**Metabolites detected in feces of control C57BL/6 mice (rows 1–213 of 427)**

Fresh feces were collected from unexposed C57BL/6 mice that served as controls in a study of 6PPD-quinone. This compound is a toxic oxidation product of an antioxidant used in vehicle tyres. The study asked how the gut microbiota shapes its effects, using antibiotic depletion of the microbiota in other groups. Fecal metabolites were surveyed by untargeted liquid chromatography–mass spectrometry in positive and negative ion modes.

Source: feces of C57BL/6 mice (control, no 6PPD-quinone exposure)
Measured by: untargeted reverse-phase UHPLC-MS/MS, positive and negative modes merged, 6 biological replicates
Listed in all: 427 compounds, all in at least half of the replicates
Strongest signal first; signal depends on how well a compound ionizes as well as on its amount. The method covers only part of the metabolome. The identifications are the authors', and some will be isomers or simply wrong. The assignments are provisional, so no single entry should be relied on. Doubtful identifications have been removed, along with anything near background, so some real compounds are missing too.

{"name": "Methionine sulfoxide", "found in": "6/6"}
{"name": "Phenylalanine", "found in": "6/6"}
{"name": "Vitamin E", "found in": "6/6"}
{"name": "Tryptophan", "found in": "6/6"}
{"name": "Pro-Leu", "found in": "6/6"}
{"name": "Cholic acid", "found in": "6/6"}
{"name": "Hypoxanthine", "found in": "6/6"}
{"name": "LPE 15:0", "found in": "6/6"}
{"name": "Valine", "found in": "6/6"}
{"name": "Thymine", "found in": "6/6"}
{"name": "Cytosine", "found in": "6/6"}
{"name": "Uracil", "found in": "6/6"}
{"name": "Urobilin", "found in": "6/6"}
{"name": "Tyrosine", "found in": "6/6"}
{"name": "1-Methylnicotinamide", "found in": "6/6"}
{"name": "Succinic acid", "found in": "6/6"}
{"name": "Dodecanedioic acid", "found in": "6/6"}
{"name": "Allantoin", "found in": "6/6"}
{"name": "Methionine", "found in": "6/6"}
{"name": "Choline", "found in": "6/6"}
{"name": "4-Hydroxybenzaldehyde", "found in": "6/6"}
{"name": "Phe-Pro", "found in": "6/6"}
{"name": "Aconitic acid", "found in": "6/6"}
{"name": "Gly-Leu", "found in": "6/6"}
{"name": "5-Hydroxyindoleacetic acid", "found in": "6/6"}
{"name": "LPE 16:0", "found in": "6/6"}
{"name": "FA 18:1", "found in": "6/6"}
{"name": "Glutamic acid", "found in": "6/6"}
{"name": "Fucose", "found in": "6/6"}
{"name": "2'-Deoxyinosine", "found in": "6/6"}
{"name": "Taurocholic acid", "found in": "6/6"}
{"name": "3-Hydroxyisovaleric acid", "found in": "6/6"}
{"name": "beta-Muricholic acid", "found in": "6/6"}
{"name": "FA 18:2", "found in": "6/6"}
{"name": "Phytosphingosine", "found in": "6/6"}
{"name": "Ala-Arg", "found in": "6/6"}
{"name": "Nicotinic acid", "found in": "6/6"}
{"name": "4-Pyridoxic acid", "found in": "6/6"}
{"name": "9-OxoODE", "found in": "6/6"}
{"name": "Hyodeoxycholic acid", "found in": "6/6"}
{"name": "Cystathionine", "found in": "6/6"}
{"name": "Muramic acid", "found in": "6/6"}
{"name": "Proline", "found in": "6/6"}
{"name": "FA 20:4", "found in": "6/6"}
{"name": "Isoleucine", "found in": "6/6"}
{"name": "3-Oxocholic acid", "found in": "6/6"}
{"name": "Palmitic acid", "found in": "6/6"}
{"name": "4-Hydroxybenzoic acid", "found in": "6/6"}
{"name": "FA 20:2", "found in": "6/6"}
{"name": "Dihydrouracil", "found in": "6/6"}
{"name": "Suberic acid", "found in": "6/6"}
{"name": "LPC 16:0", "found in": "6/6"}
{"name": "Cysteine", "found in": "6/6"}
{"name": "Spermidine", "found in": "6/6"}
{"name": "Pantothenic acid", "found in": "6/6"}
{"name": "Thymidine", "found in": "6/6"}
{"name": "13-HODE", "found in": "6/6"}
{"name": "Galactose", "found in": "6/6"}
{"name": "Val-Pro", "found in": "6/6"}
{"name": "Tyr-Pro", "found in": "6/6"}
{"name": "Val-Val", "found in": "6/6"}
{"name": "Leu-Met", "found in": "6/6"}
{"name": "4-Hydroxycinnamic acid", "found in": "6/6"}
{"name": "Valeric acid", "found in": "6/6"}
{"name": "Uridine", "found in": "6/6"}
{"name": "Picolinic acid", "found in": "6/6"}
{"name": "CAR 18:0", "found in": "6/6"}
{"name": "Linoleoyl ethanolamide", "found in": "6/6"}
{"name": "Pro-Ala", "found in": "6/6"}
{"name": "Ile-Leu", "found in": "6/6"}
{"name": "Propionic acid", "found in": "6/6"}
{"name": "CAR 18:1", "found in": "6/6"}
{"name": "Tyramine", "found in": "6/6"}
{"name": "Glu-Leu", "found in": "6/6"}
{"name": "N-Acetylaspartic acid", "found in": "6/6"}
{"name": "Taurine", "found in": "6/6"}
{"name": "Sphinganine", "found in": "6/6"}
{"name": "p-Cresol", "found in": "6/6"}
{"name": "Ile-Ala", "found in": "6/6"}
{"name": "Alanine", "found in": "6/6"}
{"name": "Thiamine", "found in": "6/6"}
{"name": "Fructose", "found in": "6/6"}
{"name": "Arginine", "found in": "6/6"}
{"name": "gamma-Linolenic acid", "found in": "6/6"}
{"name": "FA 20:3", "found in": "6/6"}
{"name": "12,13-DiHOME", "found in": "6/6"}
{"name": "Gly-Phe", "found in": "6/6"}
{"name": "Maltose", "found in": "6/6"}
{"name": "Glutaric acid", "found in": "6/6"}
{"name": "Ser-Leu", "found in": "6/6"}
{"name": "Trp-Pro", "found in": "6/6"}
{"name": "Equol", "found in": "6/6"}
{"name": "Leu-Val", "found in": "6/6"}
{"name": "Ile-Ile", "found in": "6/6"}
{"name": "PC 18:0_18:2", "found in": "6/6"}
{"name": "Oleoyl ethanolamide", "found in": "6/6"}
{"name": "Genistein", "found in": "5/6"}
{"name": "Hippuric acid", "found in": "6/6"}
{"name": "Phenylpyruvic acid", "found in": "6/6"}
{"name": "Pro-Ser", "found in": "6/6"}
{"name": "Tauro-beta-muricholic acid", "found in": "6/6"}
{"name": "2-Oxo-4-methylthiobutanoic acid", "found in": "6/6"}
{"name": "3-Hydroxybutyric acid", "found in": "6/6"}
{"name": "Pro-Phe", "found in": "6/6"}
{"name": "Xylitol", "found in": "6/6"}
{"name": "Deoxyuridine", "found in": "6/6"}
{"name": "Threonine", "found in": "6/6"}
{"name": "LPC 16:1", "found in": "6/6"}
{"name": "LPE 18:2", "found in": "6/6"}
{"name": "Phosphocholine", "found in": "6/6"}
{"name": "Deoxyguanosine", "found in": "6/6"}
{"name": "Adenosine", "found in": "6/6"}
{"name": "FA 22:4", "found in": "6/6"}
{"name": "Ureidopropionic acid", "found in": "6/6"}
{"name": "Lactic acid", "found in": "6/6"}
{"name": "Fumaric acid", "found in": "6/6"}
{"name": "Taurolithocholic acid", "found in": "6/6"}
{"name": "Malic acid", "found in": "6/6"}
{"name": "Acetoacetic acid", "found in": "6/6"}
{"name": "Xanthosine", "found in": "6/6"}
{"name": "N-Acetylmethionine", "found in": "6/6"}
{"name": "12-Ketochenodeoxycholic acid", "found in": "6/6"}
{"name": "Pro-Ile", "found in": "6/6"}
{"name": "Oxindole", "found in": "6/6"}
{"name": "Kynurenic acid", "found in": "6/6"}
{"name": "Gly-Arg", "found in": "6/6"}
{"name": "Gluconic acid", "found in": "6/6"}
{"name": "Indole-3-acetic acid", "found in": "6/6"}
{"name": "3-Methyl-2-oxovaleric acid", "found in": "6/6"}
{"name": "Serine", "found in": "6/6"}
{"name": "LPE 18:1", "found in": "6/6"}
{"name": "Val-Asn", "found in": "6/6"}
{"name": "1-Methylguanine", "found in": "6/6"}
{"name": "Pipecolic acid", "found in": "6/6"}
{"name": "FA 16:1", "found in": "6/6"}
{"name": "Glycitein", "found in": "6/6"}
{"name": "Melibiose", "found in": "6/6"}
{"name": "Glu-Phe", "found in": "6/6"}
{"name": "Riboflavin", "found in": "6/6"}
{"name": "Arg-Ala", "found in": "6/6"}
{"name": "2-Oxobutanoic acid", "found in": "6/6"}
{"name": "Tyr-Leu", "found in": "6/6"}
{"name": "Val-Gln", "found in": "6/6"}
{"name": "Daidzein", "found in": "6/6"}
{"name": "Histidine", "found in": "6/6"}
{"name": "PC 18:0_22:6", "found in": "6/6"}
{"name": "Benzoic acid", "found in": "6/6"}
{"name": "Orotic acid", "found in": "6/6"}
{"name": "Trigonelline", "found in": "6/6"}
{"name": "Adenine", "found in": "6/6"}
{"name": "Adrenic acid", "found in": "6/6"}
{"name": "Aspartic acid", "found in": "6/6"}
{"name": "Indole-3-carboxaldehyde", "found in": "6/6"}
{"name": "Soyasaponin I", "found in": "4/6"}
{"name": "Mannose", "found in": "6/6"}
{"name": "Deoxyadenosine", "found in": "6/6"}
{"name": "Vanillic acid", "found in": "6/6"}
{"name": "Ser-Asp", "found in": "6/6"}
{"name": "Pseudouridine", "found in": "6/6"}
{"name": "Glucuronic acid", "found in": "6/6"}
{"name": "Thr-Pro", "found in": "6/6"}
{"name": "Palmitoylethanolamide", "found in": "6/6"}
{"name": "LPC 18:2", "found in": "6/6"}
{"name": "Pro-Val", "found in": "6/6"}
{"name": "Dihydrodaidzein", "found in": "6/6"}
{"name": "CAR 18:2", "found in": "6/6"}
{"name": "Uric acid", "found in": "6/6"}
{"name": "7-Ketodeoxycholic acid", "found in": "6/6"}
{"name": "Ile-Lys", "found in": "6/6"}
{"name": "4-Hydroxyproline", "found in": "6/6"}
{"name": "Urocanic acid", "found in": "6/6"}
{"name": "Creatinine", "found in": "6/6"}
{"name": "N6,N6,N6-Trimethyllysine", "found in": "6/6"}
{"name": "Pyridoxal 5'-phosphate", "found in": "6/6"}
{"name": "12-Ketolithocholic acid", "found in": "6/6"}
{"name": "Arabinose", "found in": "6/6"}
{"name": "Pyroglutamic acid", "found in": "6/6"}
{"name": "Methylsuccinic acid", "found in": "6/6"}
{"name": "Trp-Asn", "found in": "6/6"}
{"name": "Ferulic acid", "found in": "6/6"}
{"name": "Tryptophol", "found in": "6/6"}
{"name": "Glycerophosphoethanolamine", "found in": "6/6"}
{"name": "Imidazolepropionic acid", "found in": "6/6"}
{"name": "FA 22:5", "found in": "6/6"}
{"name": "Ethylmalonic acid", "found in": "6/6"}
{"name": "Taurochenodeoxycholic acid", "found in": "6/6"}
{"name": "Dimethylarginine", "found in": "6/6"}
{"name": "Pyridoxine", "found in": "6/6"}
{"name": "Creatine", "found in": "6/6"}
{"name": "5-Methyluridine", "found in": "6/6"}
{"name": "3-Hydroxymyristic acid", "found in": "6/6"}
{"name": "N-Acetylneuraminic acid", "found in": "6/6"}
{"name": "2-Hydroxyisobutyric acid", "found in": "6/6"}
{"name": "Asn-Ile", "found in": "6/6"}
{"name": "Met-Tyr", "found in": "6/6"}
{"name": "Ile-Gln", "found in": "6/6"}
{"name": "N-Acetylleucine", "found in": "6/6"}
{"name": "Phenol", "found in": "6/6"}
{"name": "CAR 4:0", "found in": "6/6"}
{"name": "Leu-Gly", "found in": "6/6"}
{"name": "Ureidoisobutyric acid", "found in": "6/6"}
{"name": "Taurohyodeoxycholic acid", "found in": "6/6"}
{"name": "LPC 18:1", "found in": "6/6"}
{"name": "Hydroxyphenyllactic acid", "found in": "6/6"}
{"name": "Leucine", "found in": "6/6"}
{"name": "Ile-Asp", "found in": "6/6"}
{"name": "2-Aminobutyric acid", "found in": "6/6"}
{"name": "Ala-Leu", "found in": "6/6"}
{"name": "Imidazoleacetic acid", "found in": "6/6"}
{"name": "Glycerol", "found in": "6/6"}
{"name": "Ornithine", "found in": "6/6"}
{"name": "Stearoyl ethanolamide", "found in": "6/6"}
{"name": "Hyocholic acid", "found in": "6/6"}

Amino acids and small dipeptides dominate the upper ranks, alongside diet-derived vitamin E and primary bile acids such as cholic and beta-muricholic acid, the latter characteristic of mice. Urobilin, a microbial breakdown product of bilirubin, also ranks near the top. Soy isoflavones and their bacterial metabolite equol appear further down, consistent with a plant-based chow. Signal intensity differs between compounds with ionization efficiency, so these ranks are only a rough guide to relative amounts.